## PC P-38:4

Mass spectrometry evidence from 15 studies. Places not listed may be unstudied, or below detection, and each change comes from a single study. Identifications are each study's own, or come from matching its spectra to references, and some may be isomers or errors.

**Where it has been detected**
- blood plasma (Homo sapiens): 2 studies
- heart (Mus musculus): 2 studies
- lung (Canis lupus familiaris): 1 study
- lung (Canis lupus familiaris with Toxocara canis): 1 study
- skeletal muscle (Homo sapiens): 1 study
- heart left ventricle (Homo sapiens): 1 study
- HCT116 cells (Homo sapiens): 1 study
- breast milk (Homo sapiens): 1 study
- HepG2 cells (Homo sapiens): 1 study
- blood serum (Homo sapiens): 1 study
- gastrocnemius muscle (Mus musculus): 1 study
- liver (Mus musculus with Salmonella enterica): 1 study
- liver (Mus musculus): 1 study
- blood serum (Rattus norvegicus): 1 study